gamma-CEHC glucuronide

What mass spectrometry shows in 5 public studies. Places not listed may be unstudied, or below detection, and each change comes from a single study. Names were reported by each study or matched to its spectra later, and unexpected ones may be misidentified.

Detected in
• blood plasma (Homo sapiens)	2 studies
• feces (Homo sapiens)	1 study
• urine (Homo sapiens)	1 study

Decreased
• transplant recipients without GvHD (day 90) vs healthy sibling donors — EDTA blood plasma of adults — 2.2-fold (n=31)
• transplant recipients at acute GvHD onset vs healthy sibling donors — EDTA blood plasma of adults — 2.1-fold (n=12)